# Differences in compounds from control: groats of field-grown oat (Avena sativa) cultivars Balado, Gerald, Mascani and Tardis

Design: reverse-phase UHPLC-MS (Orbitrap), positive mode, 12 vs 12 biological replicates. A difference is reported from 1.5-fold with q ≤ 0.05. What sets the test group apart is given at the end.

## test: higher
metabolite	factor	consistent_replicates	q
LPC 18:0	10x	12/12	4e-08
LPE 18:1	6.4x	12/12	3e-08
LPE 16:0	5.9x	12/12	3e-08
Tryptophan	5.2x	12/12	4e-13
LPC 18:1	4.8x	12/12	4e-08
LPC 16:0	4.2x	12/12	4e-08
LPE 18:2	3.8x	12/12	3e-08
MG 16:0	2.6x	12/12	1e-07
LPC 18:2	2.5x	12/12	3e-08
MG 18:2	2x	12/12	1e-06
LPC 18:3	1.7x	12/12	5e-09

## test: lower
molecule	factor	consistent_replicates	q
Avenanthramide G	6.3x	12/12	3e-07
Avenanthramide H	2.2x	11/12	4e-07
Avenanthramide E	1.7x	11/12	0.003
Avenanthramide D	1.7x	10/12	0.03
Avenanthramide B	1.7x	10/12	0.0006
Avenanthramide N	1.6x	9/12	0.01

The two groups: 200 vs 0 kg N/ha applied nitrogen, Lydbury North 2014. Winter oat cultivars Balado, Gerald, Mascani and Tardis were grown on a sandy loam at Lydbury North, Shropshire, in 2014. The plots received no applied nitrogen or 200 kg N/ha of ammonium nitrate. The soil carried substantially more residual nitrogen than the Rosemaund trials. Groat extracts were analysed by reverse-phase UHPLC-Orbitrap MS in positive ion mode.

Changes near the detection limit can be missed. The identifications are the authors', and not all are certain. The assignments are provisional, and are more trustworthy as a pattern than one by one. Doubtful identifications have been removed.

Lysophosphatidylcholines, lysophosphatidylethanolamines and monoacylglycerols rose with fertiliser, as did tryptophan. Among the avenanthramides, G fell most sharply and the others by about 2.2-fold or less.